Polar root exudate metabolites of field-grown yarrow (Achillea millefolium)

Yarrow plants grown for about three months in grassland plots in three German regions were dug up, and their roots were gently washed and placed in pure water for two hours. The water was then dried down and analysed by gas chromatography–mass spectrometry after silylation, which favours small polar compounds such as sugars, sugar alcohols, amino acids and organic acids.

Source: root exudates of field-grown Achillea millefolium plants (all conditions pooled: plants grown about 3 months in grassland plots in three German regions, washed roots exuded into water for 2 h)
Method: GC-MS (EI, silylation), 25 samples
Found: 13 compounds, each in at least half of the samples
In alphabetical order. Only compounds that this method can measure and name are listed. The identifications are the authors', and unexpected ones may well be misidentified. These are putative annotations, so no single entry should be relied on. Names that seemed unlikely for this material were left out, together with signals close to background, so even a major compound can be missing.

{"name": "Adenine", "detected in": "16/25"}
{"name": "Adenosine", "detected in": "18/25"}
{"name": "beta-Alanine", "detected in": "14/25"}
{"name": "Digalactosylglycerol", "detected in": "16/25"}
{"name": "GABA", "detected in": "23/25"}
{"name": "Gluconic acid", "detected in": "23/25"}
{"name": "Ornithine or Citrulline", "detected in": "14/25"}
{"name": "Pinitol", "detected in": "17/25"}
{"name": "Rhamnose", "detected in": "21/25"}
{"name": "scyllo-Inositol", "detected in": "22/25"}
{"name": "Shikimic acid", "detected in": "23/25"}
{"name": "Tyrosine", "detected in": "19/25"}
{"name": "Xylitol", "detected in": "19/25"}

The compounds detected are mainly primary metabolites: sugar alcohols and cyclitols (pinitol, scyllo-inositol, xylitol), nonprotein amino acids such as GABA and beta-alanine, and the nucleobase adenine with its nucleoside adenosine. The roots came from non-sterile field soil, so microbes on the root surface may contribute part of what is measured.